dGMP

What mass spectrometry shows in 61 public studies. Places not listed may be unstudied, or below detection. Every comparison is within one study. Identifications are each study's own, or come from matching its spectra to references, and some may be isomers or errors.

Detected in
• feces (Mus musculus) — 6 studies
• colon contents (Mus musculus) — 4 studies
• liver (Mus musculus) — 4 studies
• cecal contents (Mus musculus) — 3 studies
• cecal contents (Gallus gallus) — 2 studies
• intestinal contents (Larimichthys crocea) — 2 studies
• salivary gland (Aedes aegypti) — 1 study
• cell suspension culture (Arabidopsis thaliana) — 1 study
• polyp (Aurelia coerulea) — 1 study
• polyp (Aurelia coerulea with Bacillus paramycoides) — 1 study
• cultured cells (Bacillus siamensis) — 1 study
• jejunum (Bos grunniens) — 1 study
• jejunum (Bos grunniens with Escherichia coli) — 1 study
• jejunum (Bos grunniens with Escherichia coli with Pediococcus pentosaceus) — 1 study
• skeletal muscle (Capra hircus) — 1 study
• cultured cells (Comamonas testosteroni) — 1 study
• sperm (Crassostrea gigas) — 1 study
• intestinal contents (Cyprinus carpio) — 1 study
• cultured cells (Escherichia coli) — 1 study
• jejunal contents (Gallus gallus) — 1 study
• leaf (Ginkgo biloba) — 1 study
• T47D cells (Homo sapiens) — 1 study
• HCT116 cells (Homo sapiens) — 1 study
• H1792 cells (Homo sapiens) — 1 study
• diabetic foot ulcer (Homo sapiens with Staphylococcus aureus) — 1 study
• gastric cancer cell lines (Homo sapiens) — 1 study
• feces (Homo sapiens) — 1 study
• SCC13 cells (Homo sapiens) — 1 study
• colorectum (Homo sapiens) — 1 study
• Panc 10.05 cells (Homo sapiens) — 1 study
• ISE6 cells (Ixodes scapularis) — 1 study
• ISE6 cells (Ixodes scapularis with Anaplasma phagocytophilum) — 1 study
• ISE6 cells (Ixodes scapularis with Borrelia burgdorferi) — 1 study
• ISE6 cells (Ixodes scapularis with Rickettsia buchneri) — 1 study
• cultured cells (Klebsiella pneumoniae) — 1 study
• tumor-associated macrophages (Mus musculus) — 1 study
• MSIE cells (Mus musculus) — 1 study
• peritoneal macrophages (Mus musculus) — 1 study
• cultured cells (Nostoc sp.) — 1 study
• longissimus dorsi muscle (Oryctolagus cuniculus) — 1 study
• feces (Ovis aries) — 1 study
• cultured cells (Prochlorococcus marinus) — 1 study
• colon (Rattus norvegicus) — 1 study
• cultured cells (Saccharomyces cerevisiae) — 1 study
• cultured cells (Salmonella enterica) — 1 study
• intestine (Seriola dumerili) — 1 study
• cultured cells (Staphylococcus aureus) — 1 study
• cultured cells (Streptococcus pneumoniae) — 1 study
• IPEC-J2 cells (Sus scrofa) — 1 study
• IPEC-J2 cells (Sus scrofa with Porcine epidemic diarrhea virus) — 1 study
• IPEC-J2 cells (Sus scrofa with Rotavirus A) — 1 study
• IPEC-J2 cells (Sus scrofa with Rotavirus A with Porcine epidemic diarrhea virus) — 1 study
• cultured cells (Synechococcus sp.) — 1 study
• feces (Trachemys scripta elegans) — 1 study

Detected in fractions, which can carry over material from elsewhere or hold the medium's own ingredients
• cultured cells, culture medium (Lacticaseibacillus rhamnosus) — 1 study

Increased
• HD871-1 (36 h) vs DMSO vehicle, in axenic amastigotes of Leishmania mexicana: 4.4× (n=4)
• intestinal Muc2 knockout vs wild type, both with cerulein-induced acute pancreatitis, in cecal contents of mice: 2.7× (n=5)
• uric acid (6400 µmol/L, 48 h) vs MRS medium alone, in conditioned MRS medium of Lacticaseibacillus rhamnosus M2b cultures: 1.8× (n=6)

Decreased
• Sphingomonas paucimobilis-conditioned vs uninoculated LB medium, in LB broth culture supernatant for Sphingomonas paucimobilis: 150× (n=3)
• pooled human serum (2 h) vs RPMI 1640 medium, strain AJ218, in cells of Klebsiella pneumoniae clinical isolate AJ218: 4.1× (n=6)
• spxB mutant vs wild type, in Streptococcus pneumoniae D39 cells grown in chemically defined medium: 2.8× (n=6)
• postnatal day 56 vs postnatal day 21, vehicle-treated, in liver of C57BL/6 mice: 1.7× (n=6)